Metabolite changes in mung bean sour liquid between 1 h and 6 h of fermentation, positive-mode LC-MS

Mung bean sour liquid is a traditional fermented food made from mung beans (Vigna radiata), fermented by a mixed microbial community that includes lactic acid bacteria such as Lactobacillus and Lactococcus. Liquid from independent workshop batches fermented at ambient temperature (5-10 °C) was compared at 6 h against 1 h by reversed-phase LC-MS in positive ion mode.

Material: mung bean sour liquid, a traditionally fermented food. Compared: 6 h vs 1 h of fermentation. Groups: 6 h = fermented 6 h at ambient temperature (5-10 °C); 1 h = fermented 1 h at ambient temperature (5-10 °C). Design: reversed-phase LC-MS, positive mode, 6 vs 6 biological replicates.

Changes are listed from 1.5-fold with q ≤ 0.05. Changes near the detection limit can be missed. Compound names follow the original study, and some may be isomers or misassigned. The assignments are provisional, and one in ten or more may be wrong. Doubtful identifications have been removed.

Of 45 compounds tested, 5 were higher and 5 lower in “6 h” than in “1 h”.

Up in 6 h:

| molecule | fold | consistent replicates |
| --- | --- | --- |
| Phe-Ile | 5.8× | 6/6 |
| Val-Phe | 4.2× | 6/6 |
| Phe-Lys | 3.5× | 6/6 |
| Val-Arg | 2.8× | 6/6 |
| PE 18:2_18:2 | 1.8× | 6/6 |

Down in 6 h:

| name | fold | consistent replicates |
| --- | --- | --- |
| Adenine | 24× | 6/6 |
| Uracil | 5.4× | 6/6 |
| gamma-Glu-Cys | 2.5× | 6/6 |
| His-Val | 1.7× | 6/6 |
| Thr-Leu | 1.6× | 6/6 |

Adenine falls about 24-fold and uracil about fivefold within the first hours, pointing to rapid consumption of free nucleobases by the microbes. Several dipeptides containing phenylalanine, such as Phe-Ile, Val-Phe and Phe-Lys, rise three- to sixfold, while gamma-Glu-Cys declines.